# Targeted dissolved metabolites in 0.1 µm-filtered Caribbean reef seawater at the start of a dark incubation

Seawater was collected about 1 m above a 9 m-deep reef off St. John, US Virgin Islands, and passed through a 0.1 µm filter to remove microbes. It served as the microbe-free, unspiked control in dark bottle incubations that tested whether reef microbes take up riboflavin, pantothenic acid or caffeine. These samples were processed immediately at the start. Dissolved organic compounds were captured by solid-phase extraction and quantified with a targeted tandem mass spectrometry panel against authentic standards, with corrections for extraction efficiency.

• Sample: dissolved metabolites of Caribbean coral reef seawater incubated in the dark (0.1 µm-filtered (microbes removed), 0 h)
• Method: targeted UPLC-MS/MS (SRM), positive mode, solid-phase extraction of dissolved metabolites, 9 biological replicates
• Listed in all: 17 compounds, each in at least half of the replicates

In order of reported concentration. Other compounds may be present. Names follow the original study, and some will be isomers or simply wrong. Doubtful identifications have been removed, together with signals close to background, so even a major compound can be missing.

1. Glutamic acid
2. Histamine
3. Phenylalanine
4. Spermidine
5. Leucine
6. Isoleucine
7. Tyrosine
8. Glutathione
9. Pantothenic acid
10. 4-Aminobenzoic acid
11. Anthranilic acid
12. Kynurenine
13. N-Acetylmuramic acid
14. Methionine
15. 4-Amino-5-hydroxymethyl-2-methylpyrimidine
16. Tryptophan
17. S-Adenosylhomocysteine

Amino acids and their derivatives lead the list, including glutamic acid, aromatic and branched-chain amino acids, kynurenine, histamine and the polyamine spermidine. Small vitamin-related compounds such as pantothenic acid, 4-aminobenzoic acid and a thiamine pyrimidine precursor are also present, along with the peptidoglycan sugar N-acetylmuramic acid. Only compounds on the targeted panel could be measured. The solid-phase sorbent retains very polar compounds like glutamic acid poorly, so their concentrations depend heavily on the extraction-efficiency correction.